PE P-38:3

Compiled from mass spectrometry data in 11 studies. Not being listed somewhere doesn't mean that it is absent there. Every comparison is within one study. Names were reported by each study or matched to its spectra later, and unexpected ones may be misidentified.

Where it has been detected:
adult (Caenorhabditis elegans); 1 study
skeletal muscle (Homo sapiens); 1 study
heart left ventricle (Homo sapiens); 1 study
breast milk (Homo sapiens); 1 study
blood plasma (Homo sapiens); 1 study
monocyte-derived macrophages (Homo sapiens with Mycobacterium tuberculosis); 1 study
gastrocnemius muscle (Mus musculus); 1 study
heart (Mus musculus); 1 study
brown adipose tissue (Mus musculus); 1 study
cerebral cortex (Mus musculus); 1 study

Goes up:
antibody staining plus FACS sorting vs directly pelleted — thioglycollate-elicited peritoneal macrophages of 12-week-old C57BL/6 mice — quantified only in Stained and sorted (n=5)